# DG 16:1_18:1

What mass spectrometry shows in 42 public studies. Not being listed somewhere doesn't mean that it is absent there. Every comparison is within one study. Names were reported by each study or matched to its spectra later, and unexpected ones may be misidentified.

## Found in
blood plasma (Homo sapiens) | 4 studies
blood serum (Homo sapiens) | 2 studies
liver (Mus musculus) | 2 studies
embryo (Anopheles gambiae) | 1 study
BmN cells (Bombyx mori) | 1 study
cultured cells (Candida glabrata) | 1 study
whole adult (Drosophila melanogaster) | 1 study
whole body (Drosophila melanogaster) | 1 study
cultured cells (Emiliania huxleyi) | 1 study
cultured cells (Emiliania huxleyi with Emiliania huxleyi virus) | 1 study
blood serum (Gallus gallus) | 1 study
Huh7 cells (Homo sapiens) | 1 study
HEK293T cells (Homo sapiens) | 1 study
LIM1215 cells (Homo sapiens) | 1 study
HEC-1-B cells (Homo sapiens) | 1 study
breast milk (Homo sapiens) | 1 study
N/TERT-1 cells (Homo sapiens) | 1 study
SH-SY5Y cells (Homo sapiens) | 1 study
OVCAR-8 cells (Homo sapiens) | 1 study
breast cancer cell lines (Homo sapiens) | 1 study
EO771 cells (Mus musculus) | 1 study
skin wound (Mus musculus) | 1 study
colon (Mus musculus) | 1 study
C2C12 cells (Mus musculus) | 1 study
hepatocytes (Mus musculus) | 1 study
epididymal white adipose tissue (Mus musculus) | 1 study
skeletal muscle (Mus musculus) | 1 study
visceral white adipose tissue (Mus musculus) | 1 study
embryonic stem cells (Mus musculus) | 1 study
heart (Mus musculus) | 1 study
bone marrow stromal cells (Mus musculus) | 1 study
cultured cells (Mycobacterium smegmatis) | 1 study
cultured cells (Mycolicibacterium smegmatis) | 1 study
cultured cells (Saccharomyces cerevisiae) | 1 study
backfat (Sus scrofa) | 1 study
abdominal subcutaneous adipose tissue (Sus scrofa) | 1 study
perivascular adipose tissue (Sus scrofa) | 1 study
bone marrow adipose tissue (Sus scrofa) | 1 study
mesenteric adipose tissue (Sus scrofa) | 1 study
epicardial adipose tissue (Sus scrofa) | 1 study
omental adipose tissue (Sus scrofa) | 1 study
subcutaneous adipose tissue (Sus scrofa) | 1 study
intermuscular adipose tissue (Sus scrofa) | 1 study
mammary adipose tissue (Sus scrofa) | 1 study
pericardial adipose tissue (Sus scrofa) | 1 study
perirenal adipose tissue (Sus scrofa) | 1 study
retroperitoneal adipose tissue (Sus scrofa) | 1 study
spleen-associated adipose tissue (Sus scrofa) | 1 study
liver (Sus scrofa) | 1 study
blubber (Tursiops truncatus) | 1 study

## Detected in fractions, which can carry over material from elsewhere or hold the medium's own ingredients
Huh7 cells, Golgi apparatus (Homo sapiens) | 1 study

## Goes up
transplant recipients at acute GvHD onset vs healthy sibling donors [EDTA blood plasma of adults]: 1.8-fold (n=12)
ASN2 deletion vs wild type, both 3 h in DMEM [Candida glabrata cells incubated in DMEM]: 1.8-fold (n=6)
palmitoleic acid (5 µM, 2 days) vs DMSO [mouse EO771 breast cancer cells]: 2.4-fold (n=3)
high sugar diet (7 days) vs control diet, both refed with glucose [heads of adult male Drosophila melanogaster (w1118CS)]: 1.9-fold (n=5)
day 7 thrombopoietin culture vs freshly isolated day 0 [megakaryocytes from bone marrow of C57BL/6J mice]: 8-fold (n=3)
high sugar diet (7 days) vs control diet, both fasted [bodies (thorax and abdomen) of adult male Drosophila melanogaster (w1118CS)]: 3.1-fold (n=5)
high sugar diet (7 days) vs control diet, both refed with glucose [bodies (thorax and abdomen) of adult male Drosophila melanogaster (w1118CS)]: 3.3-fold (n=5)

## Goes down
36-38 h vs 4-6 h after laying, dsGFP control embryos [embryos laid by blood-fed Anopheles gambiae females]: 2.2-fold (n=3)